Title: Polar metabolites of Streptococcus pyogenes PS006 (M28) cells in RPMI 1640

PS006 is an emm type M28 Streptococcus pyogenes isolate recovered from urine. After overnight growth in rich broth, cells were transferred to RPMI 1640 medium, then quenched in cold PBS, washed and extracted. Polar metabolites were measured by hydrophilic interaction LC-MS in negative ion mode.

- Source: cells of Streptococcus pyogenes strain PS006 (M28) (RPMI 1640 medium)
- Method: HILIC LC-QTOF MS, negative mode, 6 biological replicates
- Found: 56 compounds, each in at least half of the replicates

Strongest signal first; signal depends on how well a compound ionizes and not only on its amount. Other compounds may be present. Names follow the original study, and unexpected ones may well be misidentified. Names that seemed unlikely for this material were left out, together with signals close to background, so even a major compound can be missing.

- Pyroglutamic acid
- Glutamic acid
- Aspartic acid
- 3-Phosphoglyceric acid
- Asparagine
- Glyceric acid
- UDP-N-acetylglucosamine
- Phosphoenolpyruvic acid
- Adenine
- Threonine
- Palmitic acid
- Serine
- Pantothenic acid
- Orotic acid
- NADH
- Proline
- UDP-galactose
- Fructose
- Histidine
- Methionine
- Malic acid
- Carbamoylaspartic acid
- AMP
- Uracil
- Oleic acid
- Guanine
- Myristic acid
- Guanosine
- Adenosine
- Leucine
- Phenylalanine
- Cytidine
- Uridine
- UDP
- Glycine
- Coenzyme A
- UMP
- GMP
- Tyrosine
- Glutathione
- ADP
- CMP
- Maltose
- Succinic acid
- Thiamine pyrophosphate
- dUMP
- Ala-Gly
- Valine
- Glucose
- Galactose
- Isoleucine
- Alanine
- Ribose 5-phosphate
- 2-Oxoglutaric acid
- dCMP
- Tryptophan

Pyroglutamate, glutamate and aspartate dominate, and pyroglutamate can partly derive from glutamate during analysis. Among the more intense signals are the glycolytic intermediates 3-phosphoglycerate and phosphoenolpyruvate.